PC 34:0

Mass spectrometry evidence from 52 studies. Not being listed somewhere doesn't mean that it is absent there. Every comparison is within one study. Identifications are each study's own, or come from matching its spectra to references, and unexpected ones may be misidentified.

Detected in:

  liver (Mus musculus) [6 studies]
  heart (Mus musculus) [5 studies]
  blood serum (Homo sapiens) [4 studies]
  blood plasma (Homo sapiens) [3 studies]
  blood plasma (Mus musculus) [2 studies]
  wing (Bombyx mori) [1 study]
  young adult (Caenorhabditis elegans) [1 study]
  lung (Canis lupus familiaris) [1 study]
  lung (Canis lupus familiaris with Toxocara canis) [1 study]
  whole adult fly (Drosophila melanogaster) [1 study]
  foreskin fibroblasts (Homo sapiens) [1 study]
  Huh7 cells (Homo sapiens) [1 study]
  skeletal muscle (Homo sapiens) [1 study]
  heart left ventricle (Homo sapiens) [1 study]
  colorectal tumor (Homo sapiens) [1 study]
  neuroblastoma PDX-derived organoid cells (Homo sapiens) [1 study]
  breast milk (Homo sapiens) [1 study]
  colorectal cancer organoids (Homo sapiens) [1 study]
  THP-1 macrophages (Homo sapiens) [1 study]
  esophageal squamous cell carcinoma cells (Homo sapiens) [1 study]
  OVCAR-8 cells (Homo sapiens) [1 study]
  corpus callosum (Homo sapiens) [1 study]
  monocyte-derived macrophages (Homo sapiens with Mycobacterium tuberculosis) [1 study]
  gastrocnemius muscle (Mus musculus) [1 study]
  tear fluid (Mus musculus) [1 study]
  C2C12 cells (Mus musculus) [1 study]
  brain (Mus musculus) [1 study]
  CD8-positive T cells (Mus musculus) [1 study]
  brown adipose tissue (Mus musculus) [1 study]
  cerebral cortex (Mus musculus) [1 study]
  colon contents (Mus musculus) [1 study]
  colon contents (Mus musculus with Trichinella spiralis) [1 study]
  alveolar macrophages (Mus musculus) [1 study]
  ovary (Mytilus edulis) [1 study]
  testis (Mytilus edulis) [1 study]
  cultured cells (Saccharomyces cerevisiae) [1 study]
  blood serum (Sus scrofa) [1 study]
  berry (Vitis vinifera) [1 study]

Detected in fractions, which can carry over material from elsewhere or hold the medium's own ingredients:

  SK-N-SH cells, virions (Tick-borne encephalitis virus with Homo sapiens) [1 study]

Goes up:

  lymphatic endothelial cell ablation (Lyve1-DTA) vs Lyve1-tdTomato control, both after tooth extraction — upper jaw bone around the first molar extraction site of 10-week-old mice — 2.4-fold (n=6)

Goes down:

  MMD re-expression vs empty vector, both in MMD knockout — human OVCAR-8 ovarian carcinoma cells — 2-fold (n=3)